## cis-3,4-Methyleneheptanoic acid

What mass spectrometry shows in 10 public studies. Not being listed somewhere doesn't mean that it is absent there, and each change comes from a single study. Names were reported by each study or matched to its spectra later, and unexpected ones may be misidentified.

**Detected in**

* blood plasma (Homo sapiens) — 6 studies
* blood serum (Homo sapiens) — 2 studies
* breast milk (Homo sapiens) — 1 study
* blood serum (Mus musculus) — 1 study